Lopinavir

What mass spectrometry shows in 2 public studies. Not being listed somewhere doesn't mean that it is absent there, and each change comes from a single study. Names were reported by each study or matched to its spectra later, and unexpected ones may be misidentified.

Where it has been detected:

- blood serum (Homo sapiens)	1 study
- blood plasma (Homo sapiens)	1 study

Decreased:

- serum of adult COVID-19 patients without major comorbidities | critical vs asymptomatic COVID-19 | 2.3-fold (n=5)